# Negative-ion lipid profile of 3-day-old Lysiphlebia japonica larvae

Lysiphlebia japonica is a small parasitoid wasp whose larvae develop inside the cotton-melon aphid, Aphis gossypii. Larvae were dissected out of parasitized aphids three days after the wasps laid their eggs, rinsed, and analysed whole. Many parasitoid wasps are thought to be unable to make fatty acids themselves and depend on lipids taken from the host. This negative-ion run mainly captures phospholipids and lysophospholipids.

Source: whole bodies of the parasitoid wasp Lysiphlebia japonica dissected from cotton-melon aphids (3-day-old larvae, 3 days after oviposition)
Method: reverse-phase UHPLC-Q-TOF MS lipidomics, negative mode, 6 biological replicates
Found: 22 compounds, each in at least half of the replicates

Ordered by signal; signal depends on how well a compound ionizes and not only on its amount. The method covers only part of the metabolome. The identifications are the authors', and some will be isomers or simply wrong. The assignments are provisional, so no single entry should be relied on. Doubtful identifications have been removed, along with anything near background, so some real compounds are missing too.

| Rank | Name |
| --- | --- |
| 1 | PE 18:0_18:2 |
| 2 | LPE 18:1 |
| 3 | PE 18:1_18:2 |
| 4 | PE 18:0_18:1 |
| 5 | PC 16:0_18:2 |
| 6 | PE 16:0_18:2 |
| 7 | PE 16:0_18:1 |
| 8 | PE 18:2_18:2 |
| 9 | PI 18:0_18:2 |
| 10 | LPE 16:0 |
| 11 | PC 16:0_18:1 |
| 12 | PE 16:0_16:1 |
| 13 | PG 16:0_18:1 |
| 14 | PC 18:0_18:1 |
| 15 | PG 18:1_18:1 |
| 16 | PI 18:0_18:1 |
| 17 | PI 16:0_18:1 |
| 18 | LPC 16:0 |
| 19 | LPC 18:0 |
| 20 | PI 16:0_18:2 |
| 21 | PA 18:1_18:1 |
| 22 | PC 16:1_18:2 |

Phosphatidylethanolamines account for most of the signal, led by PE 18:0_18:2, and most of the leading species carry linoleoyl (18:2) or oleoyl (18:1) chains; a PE-rich membrane is typical of insects. Because the larvae were dissected from living aphids, traces of host tissue may contribute.